Negative-mode LC-MS metabolite profile of well-watered Hengmai 26 wheat seedling leaves

Leaves were taken from pot-grown seedlings of the winter wheat cultivar Hengmai 26, which is considered drought-sensitive. These plants were kept well watered as controls in a drought experiment. Ground leaf tissue was extracted in cold methanol–water and profiled by untargeted reverse-phase LC-MS in negative electrospray mode, with compounds annotated against spectral and compound databases.

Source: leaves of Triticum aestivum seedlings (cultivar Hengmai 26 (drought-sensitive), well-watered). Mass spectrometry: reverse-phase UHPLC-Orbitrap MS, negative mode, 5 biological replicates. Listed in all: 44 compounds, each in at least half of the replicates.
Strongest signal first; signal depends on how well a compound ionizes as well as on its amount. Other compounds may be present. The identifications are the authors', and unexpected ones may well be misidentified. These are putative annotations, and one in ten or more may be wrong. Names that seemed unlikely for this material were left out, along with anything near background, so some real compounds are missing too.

- Malic acid
- Citric acid
- 9,10,13-TriHOME
- 9-HOTrE
- Uridine
- Isocitric acid
- (R)-2,7-Dihydroxy-2H-1,4-benzoxazin-3(4H)-one
- 1-O-Caffeoylglucose
- Inosine
- Adenine
- HMBOA-Glc
- myo-Inositol
- Tricin 7-glucoside
- LPE 16:0
- 12-OPDA
- Tyrosine
- Mannose 6-phosphate
- Azelaic acid
- Aspartic acid
- Xanthosine
- 2-Oxoglutaric acid
- 4-Hydroxybenzoic acid
- Citramalic acid
- Glutamic acid
- 2-Isopropylmalic acid
- Succinic acid
- Apigenin
- Asparagine
- Vanillic acid
- Glutamine
- Histidine
- 16-Hydroxyhexadecanoic acid
- Syringic acid
- Allantoin
- Guanine
- 9,10-DiHOME
- Naringenin
- Dihydrophaseic acid
- Proline
- Salicylic acid
- 5-Caffeoylquinic acid
- Anthranilic acid
- N2-Acetylornithine
- N1-trans-Feruloylagmatine

The Krebs cycle acids malic and citric acid lead the list, followed by oxidised linolenic and linoleic acid products such as 9,10,13-TriHOME, 9-HOTrE and the jasmonate precursor 12-OPDA. Defence and phenolic compounds typical of grasses are also detected, including benzoxazinoids (HMBOA-Glc and a dihydroxy-benzoxazinone), the flavone glycoside tricin 7-glucoside and the hydroxycinnamoyl amide N1-trans-feruloylagmatine. Signal in electrospray depends strongly on how well each compound ionises, so ranks compare poorly across chemical classes.